**Soyacerebroside I**

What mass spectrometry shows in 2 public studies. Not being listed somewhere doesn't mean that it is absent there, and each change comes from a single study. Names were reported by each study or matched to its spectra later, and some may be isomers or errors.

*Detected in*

  leaf (Glycine max)	2 studies
  root (Glycine max)	1 study
  seed (Glycine max)	1 study
  stem (Glycine max)	1 study

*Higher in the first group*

  ethylene via ethephon (72 h) vs water control [leaves of 1-month-old soybean (Glycine max cv. Daewon) plants]: 4.2× (n=4)

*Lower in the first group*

  high-protein low-oil substitution line vs Suinong14 [roots of Glycine max plants at 85 days]: 1.7× (n=6)
  high-protein low-oil substitution line vs Suinong14 [seeds of Glycine max at late maturity (100 days)]: 3× (n=6)